# Metabolites in late-gestation sow blood plasma (negative-mode reverse-phase LC-MS)

Landrace x Yorkshire sows in their second or third pregnancy were fed gestation diets low or high in crude fibre, with or without 0.05% N-carbamylglutamate, from breeding until day 114. N-carbamylglutamate is a stable analogue of N-acetylglutamate, which activates the first step of the urea cycle and so promotes endogenous arginine synthesis. Blood plasma taken on day 114 was profiled by untargeted LC-MS in negative ion mode, and all diets are pooled here.

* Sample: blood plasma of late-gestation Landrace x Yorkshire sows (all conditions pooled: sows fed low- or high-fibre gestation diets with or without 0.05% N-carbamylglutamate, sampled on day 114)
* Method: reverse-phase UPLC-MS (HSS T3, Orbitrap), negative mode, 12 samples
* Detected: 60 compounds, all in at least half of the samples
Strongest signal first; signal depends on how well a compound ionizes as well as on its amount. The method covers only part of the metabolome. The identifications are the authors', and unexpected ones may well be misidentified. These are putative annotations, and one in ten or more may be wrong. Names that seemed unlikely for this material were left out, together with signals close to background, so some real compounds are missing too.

1. Ketoleucine
2. p-Cresol sulfate
3. p-Cresol glucuronide
4. Chenodeoxycholic acid
5. Indoxyl sulfate
6. Glycochenodeoxycholic acid
7. Glycocholic acid
8. Inosine
9. 2-Hydroxy-3-methylbutyric acid
10. Taurodeoxycholic acid
11. Tryptophan
12. Pyroglutamic acid
13. 4-Ethylphenyl sulfate
14. LPE 18:2
15. Succinic acid
16. 2-Oxoglutaric acid
17. Indolelactic acid
18. Glycodeoxycholic acid
19. N-Acetylornithine
20. Allantoin
21. Threonic acid
22. 2-Hydroxyisobutyric acid
23. Taurocholic acid
24. Azelaic acid
25. 3-Hydroxyisobutyric acid
26. Tyrosine
27. Phenol sulfate
28. LPE 18:1
29. Pseudouridine
30. Dodecanedioic acid
31. Citric acid
32. LPC 18:3
33. N-Acetylalanine
34. Glycolic acid
35. Tetradecanedioic acid
36. 2-Hydroxyglutaric acid
37. 3-Hydroxydodecanoic acid
38. Bilirubin
39. Acetylglycine
40. LPE 16:0
41. Benzoic acid
42. S1P d18:1
43. Uric acid
44. 3-Hydroxydecanoic acid
45. Cinnamoylglycine
46. Hexadecanedioic acid
47. Isovalerylglycine
48. Suberic acid
49. N-Acetylglutamic acid
50. 4-Hydroxyhippuric acid
51. 4-Pyridoxic acid
52. Xanthine
53. Adipic acid
54. Isobutyrylglycine
55. cis-Aconitic acid
56. Tiglylglycine
57. N-Acetylleucine
58. AMP
59. N-Acetylmethionine
60. 3-Hydroxyoctanoic acid

Gut microbial co-metabolites rank high: p-cresol sulfate, p-cresol glucuronide, indoxyl sulfate, 4-ethylphenyl sulfate and phenol sulfate come from bacterial breakdown of aromatic amino acids followed by conjugation in the host. Among bile acids, glycine conjugates such as glycochenodeoxycholic and glycocholic acid rank above taurine conjugates. Ketoleucine, the keto acid of leucine, sits at the top.